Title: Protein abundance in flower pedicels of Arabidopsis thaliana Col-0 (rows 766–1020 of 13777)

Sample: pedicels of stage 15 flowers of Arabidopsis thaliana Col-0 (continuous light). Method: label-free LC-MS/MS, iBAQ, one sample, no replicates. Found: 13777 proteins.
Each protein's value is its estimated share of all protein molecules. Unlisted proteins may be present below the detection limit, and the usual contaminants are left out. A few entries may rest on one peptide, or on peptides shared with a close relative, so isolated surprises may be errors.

gene_name	accession	protein	abundance (%)
HSP70-3	O65719	Heat shock 70 kDa protein 3	0.025
NAD7	P93306	NADH dehydrogenase [ubiquinone] iron-sulfur protein 2	0.025
RPN2	Q93Z16	Dolichyl-diphosphooligosaccharide--protein glycosyltransferase subunit 2	0.025
TIF3F1	O04202	Eukaryotic translation initiation factor 3 subunit F	0.025
VHA-D	Q9XGM1	V-type proton ATPase subunit D	0.025
UVR8	Q9FN03	Ultraviolet-B receptor UVR8	0.025
PPL1	P82538	PsbP-like protein 1, chloroplastic	0.025
At5g27470	Q39230	Serine--tRNA ligase, cytoplasmic	0.025
PDIL1-4	Q9FF55	Protein disulfide isomerase-like 1-4	0.025
FKBP62	Q38931	Peptidyl-prolyl cis-trans isomerase FKBP62	0.025
RPL18B	P42791	Large ribosomal subunit protein eL18y	0.025
At3g23600	AT3G23600	Dienelactone hydrolase domain-containing protein	0.025
GPAT4	Q9LMM0	Glycerol-3-phosphate 2-O-acyltransferase 4	0.025
COR47	P31168	Dehydrin COR47	0.025
AT1G15140	AT1G15140		0.025
VLN2	O81644	Villin-2	0.025
CLH1	O22527	Chlorophyllase-1	0.025
CCT7	Q9SF16	T-complex protein 1 subunit eta	0.025
rpl32	P61847	Large ribosomal subunit protein bL32c	0.025
CAM6	Q03509	Calmodulin-6	0.025
PME3	O49006	Pectinesterase/pectinesterase inhibitor 3	0.025
GPX6	O48646	Probable phospholipid hydroperoxide glutathione peroxidase 6, mitochondrial	0.025
At1g10590	AT1G10590	At1g10590/F20B24_1	0.025
ASP1	P46643	Aspartate aminotransferase, mitochondrial	0.024
PFP-BETA1	Q8W4M5	Pyrophosphate--fructose 6-phosphate 1-phosphotransferase subunit beta 1	0.024
At3g18410	Q94C12	NADH dehydrogenase [ubiquinone] 1 beta subcomplex subunit 10-B	0.024
DHAR3	Q8LE52	Glutathione S-transferase DHAR3, chloroplastic	0.024
SDF2	Q93ZE8	Stromal cell-derived factor 2-like protein	0.024
RPT3	Q9SEI4	26S proteasome regulatory subunit 6B homolog	0.024
MSBP1	Q9XFM6	Membrane steroid-binding protein 1	0.024
PSAG	Q9S7N7	Photosystem I reaction center subunit V, chloroplastic	0.024
PATL4	Q94C59	Patellin-4	0.024
EXPA11	Q9LNU3	Expansin-A11	0.024
TMN12	F4JRE0	Transmembrane 9 superfamily member 12	0.024
PIP2-2	P43287	Aquaporin PIP2-2	0.024
MP3	Q9SK39	Probable steroid-binding protein 3	0.024
APT3	Q9SUW2	Adenine phosphoribosyltransferase 3	0.024
SBT1.3	Q9FLI4	Subtilisin-like protease SBT1.3	0.024
AT3G44100	AT3G44100		0.024
PREP1	Q9LJL3	Presequence protease 1, chloroplastic/mitochondrial	0.024
ESM1	Q9LJG3	GDSL esterase/lipase ESM1	0.024
At1g51060	Q9C681	Probable histone H2A.1	0.024
GLX2-2	O24496	Hydroxyacylglutathione hydrolase cytoplasmic	0.024
RPS19C	Q9FNP8	Small ribosomal subunit protein eS19x	0.024
POP2	Q94CE5	Gamma-aminobutyrate transaminase POP2, mitochondrial	0.024
RPL24B	P38666	Large ribosomal subunit protein eL24y	0.024
RPT2A	Q9SZD4	26S proteasome regulatory subunit 4 homolog A	0.024
rpl22	P56795	Large ribosomal subunit protein uL22c	0.024
PAE7	Q940J8	Pectin acetylesterase 7	0.024
CCT4	Q9LV21	T-complex protein 1 subunit delta	0.023
TOC75-3	Q9STE8	Protein TOC75-3, chloroplastic	0.023
GAMMACA3	Q94AU7	Gamma carbonic anhydrase 3, mitochondrial	0.023
IIL1	Q94AR8	3-isopropylmalate dehydratase large subunit, chloroplastic	0.023
RACK1C	Q9LV28	Small ribosomal subunit protein RACK1x	0.023
CSY4	P20115	Citrate synthase 4, mitochondrial	0.023
At3g11710	Q9ZPI1	Lysine--tRNA ligase, cytoplasmic	0.023
CLC2	O04209	Clathrin light chain 2	0.023
RPN2A	O48844	26S proteasome non-ATPase regulatory subunit 1 homolog A	0.023
At5g06060	Q9LHT0	Tropinone reductase homolog At5g06060	0.023
UBC36	Q9FZ48	Ubiquitin-conjugating enzyme E2 36	0.023
SMT2	Q39227	24-methylenesterol C-methyltransferase 2	0.023
GRF2	Q01525	14-3-3-like protein GF14 omega	0.023
At5g55070	Q9FLQ4	Dihydrolipoyllysine-residue succinyltransferase component of 2-oxoglutarate dehydrogenase complex 1, mitochondrial	0.023
CCT3	Q84WV1	T-complex protein 1 subunit gamma	0.023
UGT78D1	Q9S9P6	Flavonol-3-O-rhamnosyltransferase	0.023
At5g01650	AT5G01650	Tautomerase/MIF superfamily protein	0.023
At2g02050	Q9SKC9	NADH dehydrogenase [ubiquinone] 1 beta subcomplex subunit 7	0.023
CCT6B	Q8L7N0	T-complex protein 1 subunit zeta 2	0.023
CYSC1	Q9S757	Bifunctional L-3-cyanoalanine synthase/cysteine synthase C1, mitochondrial	0.023
BFRUCT4	Q39041	Acid beta-fructofuranosidase 4, vacuolar	0.023
RLP29	Q9SJH6	Receptor like protein 29	0.023
MPH1	Q9FL44	Protein MAINTENANCE OF PSII UNDER HIGH LIGHT 1	0.023
OEP163	O48528	Outer envelope pore protein 16-3, chloroplastic/mitochondrial	0.023
TIM13	Q9XH48	Mitochondrial import inner membrane translocase subunit TIM13	0.023
HS1	Q9LUV2	Stress-response A/B barrel domain-containing protein HS1	0.023
SYNC1	Q9SW96	Asparagine--tRNA ligase, cytoplasmic 1	0.023
At5g02560	Q9LZ46	Probable histone H2A.4	0.023
UGT89C1	Q9LNE6	Flavonol 7-O-rhamnosyltransferase	0.023
CLPT1	Q93WL3	ATP-dependent Clp protease ATP-binding subunit CLPT1, chloroplastic	0.023
CHS	P13114	Chalcone synthase	0.023
At1g33590	AT1G33590	Leucine-rich repeat (LRR) family protein	0.023
AMY3	Q94A41	Alpha-amylase 3, chloroplastic	0.023
GRF6	P48349	14-3-3-like protein G-BOX factor 14 lambda	0.023
CCT1	P28769	T-complex protein 1 subunit alpha	0.023
GSTU13	Q9FUS6	Glutathione S-transferase U13	0.023
UCR1-1	Q94JS0	Cytochrome b-c1 complex subunit Rieske-1, mitochondrial	0.023
ACLA-3	O80526	ATP-citrate synthase alpha chain protein 3	0.023
At1g12010	O65378	1-aminocyclopropane-1-carboxylate oxidase 3	0.022
GRXS12	Q8LBS4	Monothiol glutaredoxin-S12, chloroplastic	0.022
RABE1C	P28186	Ras-related protein RABE1c	0.022
PAP3	O82291	Probable plastid-lipid-associated protein 3, chloroplastic	0.022
At2g04520	AT2G04520	Eukaryotic translation initiation factor 4C	0.022
AT5G14030	AT5G14030		0.022
atpI	P56758	ATP synthase subunit a, chloroplastic	0.022
RABG3F	Q9LS94	Ras-related protein RABG3f	0.022
At3g55410	AT3G55410	2-oxoglutarate dehydrogenase, E1 subunit-like protein	0.022
RPL35	Q8VZ55	Large ribosomal subunit protein bL35c	0.022
ARL8A	Q8VY57	ADP-ribosylation factor-like protein 8a	0.022
AT3G53990	AT3G53990		0.022
VHA-H	Q9LX65	V-type proton ATPase subunit H	0.022
RPL19C	P49693	Large ribosomal subunit protein eL19y	0.022
UGT87A1	O64732	UDP-glycosyltransferase 87A1	0.022
GLDP2	O80988	Glycine dehydrogenase (decarboxylating) 2, mitochondrial	0.022
CLPP4	Q94B60	ATP-dependent Clp protease proteolytic subunit 4, chloroplastic	0.022
TSN1	Q8VZG7	Ribonuclease TUDOR 1	0.022
LTL1	Q9M8Y5	GDSL esterase/lipase LTL1	0.022
IMPA2	F4JL11	Importin subunit alpha-2	0.022
APXS	Q42592	L-ascorbate peroxidase S, chloroplastic/mitochondrial	0.022
PCNA	Q9M7Q7	Proliferating cellular nuclear antigen 1	0.022
At5g21105	AT5G21105	L-ascorbate oxidase	0.022
IDH5	Q945K7	Isocitrate dehydrogenase [NAD] catalytic subunit 5, mitochondrial	0.022
PGL5	Q8LEV7	Probable 6-phosphogluconolactonase 5	0.022
At1g53070	Q9LNN2	Lectin-like protein At1g53070	0.022
RPN1A	Q9SIV2	26S proteasome non-ATPase regulatory subunit 2 homolog A	0.022
VIPP1	O80796	Membrane-associated protein VIPP1, chloroplastic	0.022
PGM1	O04499	2,3-bisphosphoglycerate-independent phosphoglycerate mutase 1	0.022
At2g21250	AT2G21250	NAD(P)-linked oxidoreductase superfamily protein	0.022
CP29A	Q43349	29 kDa ribonucleoprotein, chloroplastic	0.022
CHLD	Q9SJE1	Magnesium-chelatase subunit ChlD, chloroplastic	0.022
CCT2	Q940P8	T-complex protein 1 subunit beta	0.022
GBSS1	Q9MAQ0	Granule-bound starch synthase 1, chloroplastic/amyloplastic	0.021
GSTF10	P42761	Glutathione S-transferase F10	0.021
At4g28440	O49453	Uncharacterized protein At4g28440	0.021
LTPG31	Q8VYI9	Non-specific lipid transfer protein GPI-anchored 31	0.021
RPL5B	P49227	Large ribosomal subunit protein uL18y	0.021
CHLI1	P16127	Magnesium-chelatase subunit ChlI-1, chloroplastic	0.021
UGD3	Q9LF33	UDP-glucose 6-dehydrogenase 3	0.021
TL17	P81760	Thylakoid lumenal 17.4 kDa protein, chloroplastic	0.021
GASA7	O82328	Gibberellin-regulated protein 7	0.021
GSH1	P46309	Glutamate--cysteine ligase, chloroplastic	0.021
NDPK3	O49203	Nucleoside diphosphate kinase III, chloroplastic/mitochondrial	0.021
At4g23895	AT4G23895	AT4G23895 protein	0.021
At1g62020	Q94A40	Coatomer subunit alpha-1	0.021
FDH1	Q9S7E4	Formate dehydrogenase, chloroplastic/mitochondrial	0.021
At2g45640	O64644	Histone deacetylase complex subunit SAP18	0.021
RPS20B	Q9STY6	Small ribosomal subunit protein uS10y	0.021
RPL35AB	Q9FZH0	Large ribosomal subunit protein eL33z	0.021
EMB1241	AT5G17710		0.021
TIF3E1	Q9C5Z3	Eukaryotic translation initiation factor 3 subunit E	0.021
ALDH7B4	Q9SYG7	Aldehyde dehydrogenase family 7 member B4	0.021
PBC1	Q9XI05	Proteasome subunit beta type-3-A	0.021
PHB3	O04331	Prohibitin-3, mitochondrial	0.021
PGD3	Q9FFR3	6-phosphogluconate dehydrogenase, decarboxylating 3, chloroplastic	0.021
SDH1-1	O82663	Succinate dehydrogenase [ubiquinone] flavoprotein subunit 1, mitochondrial	0.021
At1g54020	Q9C5N8	GDSL esterase/lipase At1g54020	0.021
ARGAH2	Q9ZPF5	Arginase 2, chloroplastic/mitochondrial	0.021
UGP2	Q9M9P3	UTP--glucose-1-phosphate uridylyltransferase 2	0.02
BAG7	Q9LVA0	BAG family molecular chaperone regulator 7	0.02
ASP2	P46645	Aspartate aminotransferase, cytoplasmic isozyme 1	0.02
DJ1B	Q9MAH3	Protein DJ-1 homolog B	0.02
DEGP1	O22609	Protease Do-like 1, chloroplastic	0.02
CCT5	O04450	T-complex protein 1 subunit epsilon	0.02
ADK2	Q9LZG0	Adenosine kinase 2	0.02
TIF3K1	Q9SZA3	Eukaryotic translation initiation factor 3 subunit K	0.02
At1g04680	Q940Q1	Probable pectate lyase 1	0.02
UBA1	P93028	Ubiquitin-activating enzyme E1 1	0.02
CHI1	P41088	Chalcone--flavanone isomerase 1	0.02
CHI3	Q8VZW3	Probable chalcone--flavanone isomerase 3	0.02
At2g19940	Q93Z70	Probable N-acetyl-gamma-glutamyl-phosphate reductase, chloroplastic	0.02
At2g36580	AT2G36580	Pyruvate kinase	0.02
ACO1	Q42560	Aconitate hydratase 1	0.02
CYT1	O22287	Mannose-1-phosphate guanylyltransferase 1	0.02
AAC2	P40941	ADP,ATP carrier protein 2, mitochondrial	0.02
At4g09670	Q9SZ83	Uncharacterized oxidoreductase At4g09670	0.02
At1g26850	B9DFI7	Probable methyltransferase PMT2	0.02
HP30-1	Q9SCK3	Chloroplastic import inner membrane translocase subunit HP30-1	0.02
CYP73A5	P92994	Trans-cinnamate 4-monooxygenase	0.02
GSTU5	P46421	Glutathione S-transferase U5	0.02
MUR1	P93031	GDP-mannose 4,6 dehydratase 2	0.02
At4g18030	Q94EJ6	Probable methyltransferase PMT14	0.02
At4g27700	Q94A65	Rhodanese-like domain-containing protein 14, chloroplastic	0.02
ACR12	Q9LZ23	ACT domain-containing protein ACR12	0.02
accD	P56765	Acetyl-coenzyme A carboxylase carboxyl transferase subunit beta, chloroplastic	0.02
At4g38220	AT4G38220	N-acyl-aliphatic-L-amino acid amidohydrolase	0.02
PAA2	O81147	Proteasome subunit alpha type-6-B	0.02
LTP2	Q9S7I3	Non-specific lipid-transfer protein 2	0.02
RBP45C	Q93W34	Polyadenylate-binding protein RBP45C	0.02
AIM1	Q9ZPI6	Peroxisomal fatty acid beta-oxidation multifunctional protein AIM1	0.02
SEOA	Q93XX2	Protein SIEVE ELEMENT OCCLUSION A	0.02
RPT4A	Q9SEI3	26S proteasome regulatory subunit 10B homolog A	0.02
VHA-a3	Q8W4S4	V-type proton ATPase subunit a3	0.02
CYP19-3	Q38867	Peptidyl-prolyl cis-trans isomerase CYP19-3	0.019
LOX2	P38418	Lipoxygenase 2, chloroplastic	0.019
DRP1A	P42697	Phragmoplastin DRP1A	0.019
EMB3003	Q9C8P0	Dihydrolipoyllysine-residue acetyltransferase component 5 of pyruvate dehydrogenase complex, chloroplastic	0.019
DHS2	Q00218	Phospho-2-dehydro-3-deoxyheptonate aldolase 2, chloroplastic	0.019
DJ1D	Q9M8R4	Protein DJ-1 homolog D	0.019
GGP1	Q9M0A7	Gamma-glutamyl peptidase 1	0.019
SDH6	Q941A6	Succinate dehydrogenase subunit 6, mitochondrial	0.019
GSTU20	Q8L7C9	Glutathione S-transferase U20	0.019
HSP70-10	Q9LDZ0	Heat shock 70 kDa protein 10, mitochondrial	0.019
CER3	Q8H1Z0	Very-long-chain aldehyde decarbonylase CER3	0.019
AT5G13420	AT5G13420		0.019
PBE1	O23717	Proteasome subunit beta type-5-A	0.019
CIB22	Q945M1	NADH dehydrogenase [ubiquinone] 1 beta subcomplex subunit 9	0.019
PMDH1	O82399	Malate dehydrogenase 1, peroxisomal	0.019
NTRC	O22229	NADPH-dependent thioredoxin reductase 3	0.019
FFC	P37107	Signal recognition particle subunit SRP54, chloroplastic	0.019
CYP38	Q9SSA5	Peptidyl-prolyl cis-trans isomerase CYP38, chloroplastic	0.019
RPS12C	Q9SKZ3	Small ribosomal subunit protein eS12y	0.019
FD3	Q9ZQG8	Ferredoxin-3, chloroplastic	0.019
SKU5	Q9SU40	Monocopper oxidase-like protein SKU5	0.019
At2g40660	AT2G40660	Nucleic acid-binding, OB-fold-like protein	0.019
RPS3A	Q9SIP7	Small ribosomal subunit protein uS3z	0.019
At1g20050	O48962	Probable 3-beta-hydroxysteroid-Delta(8),Delta(7)-isomerase	0.019
PFP-ALPHA2	Q9C9K3	Pyrophosphate--fructose 6-phosphate 1-phosphotransferase subunit alpha 2	0.019
RABC1	O23657	Ras-related protein RABC1	0.019
F3H	Q9S818	Naringenin,2-oxoglutarate 3-dioxygenase	0.019
At3g12260	Q9LHI0	NADH dehydrogenase [ubiquinone] 1 alpha subcomplex subunit 6	0.019
rpl23-A	P61845	Large ribosomal subunit protein uL23cz/uL23cy	0.019
RANBP1B	Q8RWG8	Ran-binding protein 1 homolog b	0.019
WIN1	Q9M8M7	Acetylornithine aminotransferase, chloroplastic/mitochondrial	0.019
At2g20490	Q93XX8	H/ACA ribonucleoprotein complex subunit 3-like protein	0.019
DBP	O80837	Remorin	0.019
GDH2	Q38946	Glutamate dehydrogenase 2	0.019
CYP19-4	Q8LDP4	Peptidyl-prolyl cis-trans isomerase CYP19-4	0.019
At4g22670	Q93YR3	FAM10 family protein At4g22670	0.019
CDSP32	Q9SGS4	Thioredoxin-like protein CDSP32, chloroplastic	0.019
AT1G70770	AT1G70770		0.019
GPX1	P52032	Phospholipid hydroperoxide glutathione peroxidase 1, chloroplastic	0.019
At5g39410	Q8LGI2	Probable mitochondrial saccharopine dehydrogenase-like oxidoreductase At5g39410	0.019
PURA	Q96529	Adenylosuccinate synthetase, chloroplastic	0.019
At2g32520	AT2G32520	Alpha/beta-Hydrolases superfamily protein	0.019
PUMP1	O81845	Mitochondrial uncoupling protein 1	0.019
RPS6	Q8VY91	Small ribosomal subunit protein bS6c	0.019
HXK1	Q42525	Hexokinase-1	0.018
At1g09620	F4I116	Leucine--tRNA ligase, cytoplasmic	0.018
EXPA4	O48818	Expansin-A4	0.018
PRS4	Q680A5	Ribose-phosphate pyrophosphokinase 4	0.018
CYOP	Q949P2	Probable cytosolic oligopeptidase A	0.018
FTSZ1	Q42545	Cell division protein FtsZ homolog 1, chloroplastic	0.018
At2g27680	AT2G27680	At2g27680/F15K20.22	0.018
At3g13930	Q8RWN9	Dihydrolipoyllysine-residue acetyltransferase component 2 of pyruvate dehydrogenase complex, mitochondrial	0.018
PDIL2-3	O48773	Protein disulfide-isomerase 2-3	0.018
FBA6	Q9SJQ9	Fructose-bisphosphate aldolase 6, cytosolic	0.018
At3g56130	AT3G56130	Lipoyl-binding domain-containing protein	0.018
At3g62790	Q9LZI6	NADH dehydrogenase [ubiquinone] iron-sulfur protein 5-B	0.018
CLPP6	Q9SAA2	ATP-dependent Clp protease proteolytic subunit 6, chloroplastic	0.018
SDRA	Q9S9W2	Short-chain dehydrogenase/reductase SDRA	0.018
P5CSB	P54888	Delta-1-pyrroline-5-carboxylate synthase B	0.018
At3g23300	Q8H118	Probable methyltransferase PMT1	0.018
BCCP1	Q42533	Biotin carboxyl carrier protein of acetyl-CoA carboxylase 1, chloroplastic	0.018
At2g39080	AT2G39080	Uncharacterized protein At2g39080	0.018
TIC40	Q9FMD5	Protein TIC 40, chloroplastic	0.018
At5g09550	Q9LXC0	Guanosine nucleotide diphosphate dissociation inhibitor At5g09550	0.018
At3g49470	Q94JX9	Nascent polypeptide-associated complex subunit alpha-like protein 2	0.018
CARA	Q9LVW7	Carbamoyl phosphate synthase small chain, chloroplastic	0.018
UGT88A1	Q9LK73	UDP-glycosyltransferase 88A1	0.018
UREG	O64700	Urease accessory protein G	0.018
At4g21105	AT4G21105	Cytochrome-c oxidase/ electron carrier	0.018
SYT1	Q9SKR2	Synaptotagmin-1	0.018
COX5B-1	Q9LW15	Cytochrome c oxidase subunit 5b-1, mitochondrial	0.018
ISPG	F4K0E8	4-hydroxy-3-methylbut-2-en-1-yl diphosphate synthase (ferredoxin), chloroplastic	0.018
EMB1144	P57720	Chorismate synthase, chloroplastic	0.018
FLS1	Q96330	Flavonol synthase/flavanone 3-hydroxylase	0.018